Title: Chlorophyll and carotenoid levels in tomato ovaries around anthesis and fruit set, wild type and procera mutant

Ovaries of Micro-Tom tomato and its procera mutant were sampled two days before anthesis, at anthesis, and two and four days after anthesis, with or without pollination. procera carries a loss-of-function mutation in the DELLA repressor of gibberellin signalling, so the plant behaves as if gibberellin were always present and can set fruit without pollination (parthenocarpy). Pigments were measured by HPLC with photodiode-array detection.

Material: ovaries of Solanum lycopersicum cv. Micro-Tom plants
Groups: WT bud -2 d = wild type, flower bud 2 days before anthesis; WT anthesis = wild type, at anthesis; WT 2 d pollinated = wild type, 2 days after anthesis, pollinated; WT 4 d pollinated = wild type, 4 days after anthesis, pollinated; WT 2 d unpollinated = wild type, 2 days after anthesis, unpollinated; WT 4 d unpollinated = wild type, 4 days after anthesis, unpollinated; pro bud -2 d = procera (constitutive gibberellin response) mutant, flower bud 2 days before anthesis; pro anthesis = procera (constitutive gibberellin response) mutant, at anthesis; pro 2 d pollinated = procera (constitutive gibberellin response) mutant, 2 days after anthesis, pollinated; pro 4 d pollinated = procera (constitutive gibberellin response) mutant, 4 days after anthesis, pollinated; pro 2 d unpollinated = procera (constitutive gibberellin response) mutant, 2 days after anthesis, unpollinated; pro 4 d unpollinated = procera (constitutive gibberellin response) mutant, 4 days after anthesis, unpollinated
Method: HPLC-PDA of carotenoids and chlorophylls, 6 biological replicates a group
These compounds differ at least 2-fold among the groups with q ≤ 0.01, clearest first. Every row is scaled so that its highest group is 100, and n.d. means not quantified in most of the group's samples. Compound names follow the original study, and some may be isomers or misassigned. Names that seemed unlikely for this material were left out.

metabolite	WT bud -2 d	WT anthesis	WT 2 d pollinated	WT 4 d pollinated	WT 2 d unpollinated	WT 4 d unpollinated	pro bud -2 d	pro anthesis	pro 2 d pollinated	pro 4 d pollinated	pro 2 d unpollinated	pro 4 d unpollinated
Violaxanthin	79	100	46	29	71	50	100	100	50	29	57	25
Chlorophyll b	83	76	35	33	60	56	100	58	35	33	33	37
Chlorophyll a	83	73	35	35	56	51	100	59	37	35	36	36
beta-Carotene	82	73	36	39	53	45	100	60	39	36	39	39
Neoxanthin	76	82	47	35	71	71	100	71	47	35	47	35
Lutein	82	74	38	39	61	56	100	67	39	37	38	40

All six pigments behave alike, peaking in procera bud ovaries and falling after anthesis, most strongly in ovaries that are setting fruit. Levels are expressed per amount of tissue, so the fall in rapidly growing ovaries may reflect dilution by growth and sugar accumulation and not loss of pigment per ovary. The low-abundance xanthophylls, violaxanthin and neoxanthin, are measured with coarse precision.